Metabolites named in mouse plasma by positive-mode LC-MS in a carrageenan tail-thrombosis study

Plasma was collected from male Kunming mice that had received saline or enzymatically digested leech peptides by gavage for ten days before an intraperitoneal carrageenan injection that induces tail vein thrombosis; control mice received no carrageenan. The plasma was extracted with cold ethanol and analysed by reversed-phase UHPLC-Orbitrap mass spectrometry in positive ion mode. Lysophosphatidylcholines and acylcarnitines ionize well in this mode.

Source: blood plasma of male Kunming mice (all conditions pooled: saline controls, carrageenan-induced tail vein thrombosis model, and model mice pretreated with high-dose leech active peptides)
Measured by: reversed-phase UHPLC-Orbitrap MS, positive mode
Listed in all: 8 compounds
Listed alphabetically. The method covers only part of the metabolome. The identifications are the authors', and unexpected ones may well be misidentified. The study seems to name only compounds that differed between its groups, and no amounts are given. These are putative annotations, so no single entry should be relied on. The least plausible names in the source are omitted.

CAR 14:1
CAR 16:0
LPC 16:1
LPC 17:0
LPC 20:0
LPC 20:2
LPC 20:3
LPC O-18:0

Most names are lysophosphatidylcholines with acyl chains from 16 to 20 carbons, together with an ether-linked species, LPC O-18:0, and two long-chain acylcarnitines. They appear to be a shortlist of compounds selected as differing between groups, so the list should not be read as a complete survey of plasma lipids.